## Fecal metabolites of 12-day-old Hubbard Classic broiler chickens, LC-HRMS positive mode

Individual excreta samples were taken from 12-day-old Hubbard Classic broilers that had been placed normally after hatching. They are the controls for chicks that experienced a 24-hour delay without feed or water. Because birds void urine and feces together, the material contains both urinary and intestinal metabolites. Freeze-dried samples were analysed by reverse-phase LC-HRMS in positive ionisation mode, and peaks were annotated against a library of authentic standards.

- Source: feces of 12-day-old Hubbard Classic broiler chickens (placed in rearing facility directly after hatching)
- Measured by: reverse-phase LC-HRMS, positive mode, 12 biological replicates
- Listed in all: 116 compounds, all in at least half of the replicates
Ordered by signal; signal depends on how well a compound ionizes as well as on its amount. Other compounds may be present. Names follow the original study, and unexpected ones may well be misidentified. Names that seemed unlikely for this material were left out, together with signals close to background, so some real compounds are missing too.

| rank | compound | detected in |
| --- | --- | --- |
| 1 | Trigonelline | 12/12 |
| 2 | Uric acid | 12/12 |
| 3 | Leucine or Isoleucine or Norleucine | 12/12 |
| 4 | Phenylalanine | 12/12 |
| 5 | Guanidoacetic acid | 12/12 |
| 6 | Creatine | 12/12 |
| 7 | Proline | 12/12 |
| 8 | Betaine | 12/12 |
| 9 | Glutamic acid | 12/12 |
| 10 | Tryptophan | 12/12 |
| 11 | N6,N6,N6-Trimethyllysine | 12/12 |
| 12 | Tyrosine | 12/12 |
| 13 | Creatinine | 12/12 |
| 14 | Oleic acid | 12/12 |
| 15 | Pantothenic acid | 12/12 |
| 16 | Valine | 12/12 |
| 17 | Pyroglutamic acid | 12/12 |
| 18 | Threonine | 12/12 |
| 19 | Glutamine | 12/12 |
| 20 | Alanine | 12/12 |
| 21 | Methionine | 12/12 |
| 22 | 4-Hydroxyproline | 12/12 |
| 23 | Cytosine | 12/12 |
| 24 | Nicotinic acid | 12/12 |
| 25 | N-Acetyllysine | 12/12 |
| 26 | N-Methylhistidine | 12/12 |
| 27 | Urocanic acid | 12/12 |
| 28 | Aspartic acid | 12/12 |
| 29 | Citrulline | 12/12 |
| 30 | N-Acetyltryptophan | 12/12 |
| 31 | Histidine | 12/12 |
| 32 | Diaminopimelic acid | 12/12 |
| 33 | Arginine | 12/12 |
| 34 | Galactitol | 12/12 |
| 35 | 3-Hydroxyanthranilic acid | 12/12 |
| 36 | GABA | 12/12 |
| 37 | 5-Methylcytosine | 12/12 |
| 38 | Glycine | 12/12 |
| 39 | 4-Pyridoxic acid | 12/12 |
| 40 | 5-Hydroxyindoleacetic acid | 12/12 |
| 41 | Lysine | 12/12 |
| 42 | N-Acetylglutamic acid | 12/12 |
| 43 | Hypoxanthine | 12/12 |
| 44 | Homovanillic acid | 12/12 |
| 45 | Serine | 12/12 |
| 46 | Thymine | 12/12 |
| 47 | Asparagine | 12/12 |
| 48 | Indole-3-acetic acid | 12/12 |
| 49 | Deoxycarnitine | 12/12 |
| 50 | Adenosine | 12/12 |
| 51 | Xanthosine | 12/12 |
| 52 | N-Acetylputrescine | 12/12 |
| 53 | 4-Guanidinobutanoic acid | 12/12 |
| 54 | Uracil | 12/12 |
| 55 | N-Acetylphenylalanine | 12/12 |
| 56 | N-Acetylneuraminic acid | 12/12 |
| 57 | 5'-Methylthioadenosine | 12/12 |
| 58 | Xanthine | 12/12 |
| 59 | Carnosine | 12/12 |
| 60 | Xanthurenic acid | 12/12 |
| 61 | Nicotinamide | 12/12 |
| 62 | Ornithine | 12/12 |
| 63 | Suberic acid | 12/12 |
| 64 | Phenylacetic acid | 12/12 |
| 65 | Taurine | 12/12 |
| 66 | Carnitine | 12/12 |
| 67 | Allantoin | 12/12 |
| 68 | Imidazoleacetic acid | 12/12 |
| 69 | Deoxyadenosine | 12/12 |
| 70 | N-Acetylaspartic acid | 12/12 |
| 71 | 2-Aminoadipic acid | 12/12 |
| 72 | 4-Hydroxycinnamic acid | 11/12 |
| 73 | Biliverdin | 12/12 |
| 74 | N-Acetylmethionine | 12/12 |
| 75 | 4-Hydroxybenzaldehyde | 12/12 |
| 76 | Riboflavin | 12/12 |
| 77 | Arabitol | 12/12 |
| 78 | 3-Methylhistamine | 12/12 |
| 79 | Ferulic acid | 12/12 |
| 80 | Inosine | 12/12 |
| 81 | Dihydroorotic acid | 12/12 |
| 82 | cAMP | 12/12 |
| 83 | Guanosine | 12/12 |
| 84 | Glycerophosphocholine | 12/12 |
| 85 | Adipic acid | 12/12 |
| 86 | 4-Hydroxyphenylacetic acid | 12/12 |
| 87 | 5-Hydroxylysine | 12/12 |
| 88 | Phosphocholine | 12/12 |
| 89 | 3-Methyladenine | 12/12 |
| 90 | Galactosamine | 12/12 |
| 91 | cGMP | 12/12 |
| 92 | 2-Hydroxyphenylacetic acid | 12/12 |
| 93 | MG 14:0 | 12/12 |
| 94 | Cytidine | 12/12 |
| 95 | Indole-3-acetamide | 12/12 |
| 96 | Tryptophol | 12/12 |
| 97 | Histamine | 12/12 |
| 98 | Anserine | 12/12 |
| 99 | Putrescine | 12/12 |
| 100 | Glucosamine 6-phosphate | 12/12 |
| 101 | Cystathionine | 12/12 |
| 102 | 4-Aminobenzoic acid | 12/12 |
| 103 | Glycerol 3-phosphate | 12/12 |
| 104 | Erythritol | 12/12 |
| 105 | Choline | 12/12 |
| 106 | 3-(2-Hydroxyphenyl)propanoic acid | 12/12 |
| 107 | Palmitic acid | 12/12 |
| 108 | Myristic acid | 12/12 |
| 109 | S-Adenosylmethionine | 12/12 |
| 110 | Thymidine | 12/12 |
| 111 | Cadaverine | 12/12 |
| 112 | Cysteic acid | 12/12 |
| 113 | Hippuric acid | 12/12 |
| 114 | myo-Inositol | 8/12 |
| 115 | NMN | 11/12 |
| 116 | Histidinol | 12/12 |

Uric acid, the main nitrogenous waste of birds, is among the strongest signals, reflecting the urinary part of the excreta. Trigonelline and betaine are abundant in plant feedstuffs and may partly come from the feed. Free amino acids such as leucine or isoleucine and phenylalanine, together with guanidoacetic acid and creatine, account for much of the remaining signal.